## Lipids in pericardial adipose tissue of Bamaxiang pigs

Pericardial fat, which lies between the epicardium and the parietal pericardium, was dissected from adult female Bamaxiang pigs. It was profiled by untargeted reversed-phase LC-MS/MS in negative ion mode. This mode mainly detects free fatty acids, phospholipids and small polar metabolites.

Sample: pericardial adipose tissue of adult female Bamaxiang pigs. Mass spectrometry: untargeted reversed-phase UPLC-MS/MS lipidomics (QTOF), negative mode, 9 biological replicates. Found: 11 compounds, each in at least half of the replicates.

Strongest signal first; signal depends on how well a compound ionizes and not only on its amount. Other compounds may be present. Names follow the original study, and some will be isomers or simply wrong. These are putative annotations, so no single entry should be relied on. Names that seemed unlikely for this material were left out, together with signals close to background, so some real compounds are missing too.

  Oleic acid
  Linoleic acid
  PS 18:0_20:4
  Stearic acid
  LPE 18:0
  Taurine
  PE P-18:0/22:4
  9,10-DiHOME
  LPI 18:0
  Palmitic acid
  Palmitoleic acid

Oleic acid, linoleic acid and an arachidonate-containing phosphatidylserine together dominate the named signal. The linoleate-derived diol 9,10-DiHOME is also detected. Because this depot sits next to the heart, small contributions from nearby cardiac tissue cannot be excluded.